== Short-chain fatty acids in colon contents of healthy male C57BL/6J mice ==

Colon contents were collected from young male C57BL/6J mice that served as healthy controls in an irritable bowel syndrome study. They underwent sham water avoidance stress and were given PBS by gavage. Short-chain fatty acids are made mainly by gut bacteria fermenting dietary fibre, and were measured by targeted gas chromatography–mass spectrometry.

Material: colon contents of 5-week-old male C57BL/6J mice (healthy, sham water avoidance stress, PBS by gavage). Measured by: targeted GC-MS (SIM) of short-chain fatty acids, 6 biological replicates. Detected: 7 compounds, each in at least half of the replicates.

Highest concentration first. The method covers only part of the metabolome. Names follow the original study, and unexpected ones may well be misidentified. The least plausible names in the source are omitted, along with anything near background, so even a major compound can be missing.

Acetic acid
Propionic acid
Butyric acid
Valeric acid
Isobutyric acid
Isovaleric acid
Caproic acid — found in 4 of 6

Acetic acid leads, followed by propionic and butyric acid, the three main products of bacterial fibre fermentation. The branched-chain acids isobutyric and isovaleric acid come mostly from bacterial fermentation of the amino acids valine and leucine, and they rank well below the three main acids and valeric acid.